Small molecules in feces of untreated control mice (positive-mode LC-MS)

Fecal pellets were collected from control mice that were not irradiated and were given saline by oral gavage for 14 days. They were extracted in cold methanol and profiled by untargeted reverse-phase LC-MS in positive ion mode. In this study the controls serve as the baseline for a model of radiation-induced lung injury.

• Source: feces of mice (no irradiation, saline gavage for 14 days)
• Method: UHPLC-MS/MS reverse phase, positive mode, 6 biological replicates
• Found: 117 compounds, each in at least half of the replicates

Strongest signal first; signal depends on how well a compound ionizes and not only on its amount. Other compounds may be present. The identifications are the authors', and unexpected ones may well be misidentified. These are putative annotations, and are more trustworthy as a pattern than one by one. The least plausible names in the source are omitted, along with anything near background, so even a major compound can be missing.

• Nicotinic acid
• Hypoxanthine
• Xanthine
• Glutamic acid
• Thiamine
• LPC 16:0
• Methionine
• Thymine
• Uracil
• Citrulline
• 5-Hydroxyindoleacetic acid
• Adenine
• Pantothenic acid
• Deoxyadenosine
• Cytosine
• Oleoyl ethanolamide
• Palmitoylethanolamide
• Urocanic acid
• Val-Pro
• Adenosine
• Lysine
• LPC 18:2
• LPC 18:1
• Equol
• Spermidine
• Valine
• Pyridoxal
• Arginine
• Gly-Leu
• Thr-Leu
• Carnitine
• N-Acetylgalactosamine
• Ala-Pro
• Pyroglutamic acid
• Riboflavin
• N-Acetylornithine
• Deoxyguanosine
• N-Acetylhistidine
• N8-Acetylspermidine
• 4-Pyridoxic acid
• Glutamine
• MG 14:0
• Sphingosine
• CAR 2:0
• Indole
• Ala-Tyr
• gamma-Glu-Leu
• N-Acetylcadaverine
• CAR 16:0
• CAR 3:0
• Ala-Gln
• Deoxycytidine
• Muramic acid
• Gly-Phe
• Stearoyl ethanolamide
• Val-Phe
• gamma-Glu-Tyr
• Xanthurenic acid
• Genistein
• Nicotinamide
• Deoxyuridine
• Methionine sulfoxide
• LPC 16:1
• Hydroxyproline
• N-Acetylarginine
• Pro-Leu
• Ala-Ala
• Leu-Ala
• Phytosphingosine
• Ala-Ile
• N6-Acetyllysine
• 1-Methyladenosine
• Saccharopine
• Gly-Pro
• Asp-Phe
• Gly-Val
• Kynurenine
• Ala-Val
• Glucosamine
• Indole-3-acetic acid
• Tyr-Ala
• Biliverdin
• Raffinose
• Kynurenic acid
• Phenylacetylglycine
• N-Acetylputrescine
• N6,N6,N6-Trimethyllysine
• LPE 16:0
• Glycitein
• Phe-Pro
• Sphinganine
• 1-Methylnicotinamide
• Ala-Trp
• Leu-Pro
• Deoxyinosine
• Cyclo(Pro-Tyr)
• 2-Methylbutyrylcarnitine
• Phenylacetylglutamine
• LPE 18:0
• Creatine
• Cytidine
• Histamine
• gamma-Glu-Glu
• Serotonin
• dAMP
• 4-Guanidinobutanoic acid
• dGMP
• Maltotetraose
• Phylloquinone
• AMP
• Taurocholic acid
• gamma-Tocopherol
• Guanidoacetic acid
• CMP
• dTMP
• Cadaverine
• dCMP

Nucleobases and their breakdown products rank high, including hypoxanthine, xanthine, uracil, thymine and adenine, along with nicotinic acid and thiamine. Many short dipeptides are also detected, consistent with protein digestion in the gut lumen.